Title: Small molecules in apple (Malus domestica 'Changfu No. 2' Fuji) terminal flower buds during early differentiation, negative-ion LC-MS

Terminal flower buds were collected from medium and short shoots in the lower-middle canopy of 15-year-old Fuji apple trees grafted on Malus robusta rootstock. The trees stood in a dense, unthinned orchard in northwest China, and the buds were taken during early flower bud differentiation. Extracts were profiled by untargeted reversed-phase LC-MS in negative ion mode.

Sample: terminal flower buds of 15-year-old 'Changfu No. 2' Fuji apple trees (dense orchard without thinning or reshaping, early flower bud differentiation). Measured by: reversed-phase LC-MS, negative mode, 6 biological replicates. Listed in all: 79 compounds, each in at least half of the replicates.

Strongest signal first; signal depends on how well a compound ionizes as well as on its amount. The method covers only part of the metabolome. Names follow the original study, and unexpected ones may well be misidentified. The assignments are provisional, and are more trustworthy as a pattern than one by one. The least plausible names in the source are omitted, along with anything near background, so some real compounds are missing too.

Quinic acid; Malic acid; Phlorizin; Sorbitol; Citric acid; Asparagine; Phloretin; Reynoutrin; Gluconic acid; Catechin; Chlorogenic acid; Quercitrin; Glutamic acid; Phosphate; Protocatechuic acid; Procyanidin B1; Citramalic acid; PI 16:0_18:3; Glucaric acid; Quercetin; 3-O-p-Coumaroylquinic acid; Succinic acid; LPC 16:0; 4-Hydroxycinnamic acid; Procyanidin C1; 9,10,13-TriHOME; 3-Dehydroquinic acid; PG 16:0_18:3.
PI 16:0_18:2; Glucose 1-phosphate; Oxalic acid; PG 16:0_18:1; 3,4-Dihydroxybenzaldehyde; DGDG 18:3_18:3; LPC 18:1; DGDG 16:0_18:3; 13-HODE; Uridine; Arginine; Ursolic acid; Serine; LPC 18:3; Pantothenic acid; Salicylic acid; Histidine; Caffeic acid; LPE 16:0; 2-Isopropylmalic acid; 4-Hydroxyphenylpyruvic acid; PA 18:3_18:3; PG 16:0_18:2; Afzelin; SQDG 16:0_18:2; LPE 18:2; PE 18:2_18:2; 16-Hydroxyhexadecanoic acid.
LPC 18:0; Guanosine; Azelaic acid; Naringenin; Abscisic acid; PA 18:2_18:3; 1-Aminocyclopropanecarboxylic acid; 2-Oxoglutaric acid; Pheophorbide A; LPE 18:3; DGDG 18:1_18:3; 9,12,13-TriHOME; Salicylic acid beta-D-glucoside; Phenylalanine; LPI 18:3; Tryptophan; LPI 18:2; Jasmonic acid; LPG 18:3; LPE 18:0; Ala-Ile; Glu-Leu; Inosine.

Quinic acid, malic acid, phlorizin and sorbitol lead the list. Phlorizin is the characteristic dihydrochalcone glucoside of Malus, and sorbitol is the main sugar alcohol that Rosaceae trees transport in the phloem. Flavan-3-ols (catechin, procyanidins B1 and C1) and quercetin glycosides follow, and intensities reflect ionization efficiency as well as amount.